4-Acetamidobenzoic acid

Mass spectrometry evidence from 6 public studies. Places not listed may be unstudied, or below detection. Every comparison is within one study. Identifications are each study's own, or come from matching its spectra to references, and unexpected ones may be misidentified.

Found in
urine (Homo sapiens)  2 studies
feces (Homo sapiens)  2 studies
feces (Felis catus)  1 study
blood serum (Homo sapiens)  1 study
blood serum (Mus musculus)  1 study

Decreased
feces of pet cats; alimentary small cell lymphoma vs healthy: 2.2-fold (n=11)
urine (spot and 24-h) of adults in an inpatient feeding trial; ultra-processed diet vs unprocessed diet (2 weeks each, crossover): 2.1-fold (n=20)